== Small metabolites in milk of mid-lactation Holstein dairy cows (GC-TOF MS) ==

Milk was sampled before the morning feeding from multiparous Holstein cows in mid-lactation that were fed a typical dairy ration. Metabolites were profiled by gas chromatography–time-of-flight mass spectrometry after chemical derivatization, a method suited to small polar compounds such as sugars, organic acids and amino acids. The milk was collected as part of a comparison of rumen fluid, serum, milk and urine from the same animals.

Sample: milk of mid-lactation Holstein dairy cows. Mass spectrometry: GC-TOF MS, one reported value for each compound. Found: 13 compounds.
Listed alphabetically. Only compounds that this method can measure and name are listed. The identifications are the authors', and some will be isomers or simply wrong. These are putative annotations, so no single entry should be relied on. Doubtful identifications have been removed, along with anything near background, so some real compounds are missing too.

2-Hydroxybutyric acid
Alanine
Asparagine
Fumaric acid
Glucose
Glycerol
Glycine
Isoleucine
Lactic acid
Lactose
Malic acid
Phosphate
Pyroglutamic acid

Lactose, the main sugar made by the mammary gland, is detected alongside glucose and glycerol. Several intermediates of central carbon metabolism, including lactic, fumaric and malic acid, also appear. The list is not a full inventory of milk metabolites.